**Lipids of the adult mouse hippocampus, negative-ion reversed-phase LC-MS**

Adult C57BL/6J control mice, not given kainic acid, were perfused and both hippocampi were dissected. Lipids were extracted with methanol and MTBE and analysed by reversed-phase LC-MS/MS in negative ion mode. These animals serve as the healthy reference in a study of how reactive astrocytes accumulate lipids in epilepsy, a process linked to the lipid carrier APOE.

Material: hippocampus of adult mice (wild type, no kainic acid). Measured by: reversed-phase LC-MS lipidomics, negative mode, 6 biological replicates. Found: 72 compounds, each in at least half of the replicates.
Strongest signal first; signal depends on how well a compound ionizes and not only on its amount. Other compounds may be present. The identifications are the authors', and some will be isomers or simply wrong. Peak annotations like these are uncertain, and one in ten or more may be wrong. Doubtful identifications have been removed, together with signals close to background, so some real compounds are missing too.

Rank	Molecule
1	HexCer 18:1;O2/24:0;O
2	PS 18:0_22:6
3	HexCer 18:1;O2/22:0;O
4	PE 18:0_22:6
5	PE P-18:0/22:6
6	SHexCer 18:1;O2/24:1
7	PE 18:0_20:4
8	PI 18:0_20:4
9	HexCer 18:1;O2/24:1
10	PE 18:1_18:1
11	PS 18:0_18:1
12	Cer 18:1;O2/18:0
13	PE P-18:0/18:1
14	PE P-18:0/18:2
15	PE 16:0_22:6
16	PE P-18:0/20:4
17	HexCer 18:1;O2/24:0
18	SHexCer
19	PE 18:1_20:4
20	PE P-18:1_22:6
21	PE P-16:0/18:1
22	SHexCer 18:1;O2/24:0;O
23	SHexCer 18:1;O2/22:0;O
24	PE 18:0_22:4
25	HexCer 18:1;O2/22:0
26	SHexCer 36:1;O3
27	SHexCer 18:1;O2/24:1;O
28	PE P-16:0/20:4
29	PE 16:0_20:4
30	SHexCer 18:1;O2/22:0
31	PI 16:0_20:4
32	HexCer 18:1;O2/23:0
33	HexCer 18:1;O2/20:0;O
34	PI 18:1_20:4
35	Cer 18:1;O2/24:1
36	PI 18:0_22:6
37	PE 16:0_18:2
38	HexCer 18:1;O2/18:0;O
39	PS 16:0_18:1
40	Cer 18:1;O2/20:0
41	PI 18:0_18:1
42	GD1a
43	PE O-16:0/18:1
44	SHexCer 38:1;O3
45	PS 18:1_22:6
46	HexCer 18:1;O2/18:0
47	HexCer 18:1;O2/20:0
48	Cer 18:1;O2/22:0
49	SHexCer 18:1;O2/20:0
50	PI 16:0_22:6
51	PE P-16:0/18:2
52	LPE 18:0
53	PS 16:0_22:6
54	Cer 18:1;O2/16:0
55	LPE 22:6
56	CL 76:4
57	PG 16:0_18:1
58	PA 16:0_18:1
59	LPE 18:1
60	LPE 20:4
61	LPE 16:0
62	GT1b
63	LPI 18:0
64	Arachidonic acid
65	Cholesterol sulfate
66	LPE 22:4
67	Taurine
68	LPE P-16:0
69	LPS 22:6
70	Stearic acid
71	PA 16:0_16:0
72	PA 18:0_18:1

Myelin glycosphingolipids stand out: hexosylceramides and sulfatides with very long (22–24 carbon) and often hydroxylated acyl chains, typical of oligodendrocyte membranes. Most of the abundant glycerophospholipids carry docosahexaenoic (22:6) or arachidonic (20:4) chains, including ethanolamine plasmalogens, as is characteristic of neural membranes. Choline-containing lipids such as phosphatidylcholines and sphingomyelins ionize poorly in negative mode, and the ranking reflects ionization efficiency as well as abundance.